# Polar metabolites in proliferating Leishmania lainsoni promastigotes

Promastigotes are the flagellated, insect-stage form of Leishmania. They were grown in exponential phase in M199 medium with fetal bovine serum at 26 °C. A fixed number of viable cells was extracted and analysed by HILIC LC-MS in positive ion mode. The line is a clone of a Peruvian clinical isolate of L. lainsoni carrying an integrated EGFP reporter.

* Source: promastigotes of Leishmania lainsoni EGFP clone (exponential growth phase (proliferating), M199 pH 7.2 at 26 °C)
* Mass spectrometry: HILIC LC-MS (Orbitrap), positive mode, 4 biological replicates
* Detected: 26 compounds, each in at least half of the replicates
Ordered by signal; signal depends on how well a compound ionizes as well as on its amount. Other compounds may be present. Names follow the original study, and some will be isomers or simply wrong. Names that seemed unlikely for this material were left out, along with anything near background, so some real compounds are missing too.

rank	name
1	Proline
2	Glutamic acid
3	Leucine
4	Alanine
5	Valine
6	Choline
7	Phenylalanine
8	Betaine
9	Glutamine
10	Tyrosine
11	Methionine
12	Threonine
13	Carnitine
14	Creatinine
15	Glycine
16	Hypoxanthine
17	Serine
18	gamma-Glu-Cys
19	Adenosine
20	GABA
21	5'-Methylthioadenosine
22	Guanine
23	Xanthine
24	Cytosine
25	Guanosine
26	Inosine

Free amino acids give the strongest signals, led by proline, then glutamate, leucine, alanine and valine. Proline is a major energy source and osmolyte for Leishmania. Guanine, xanthine and the nucleosides guanosine and inosine sit at the bottom of the ranking.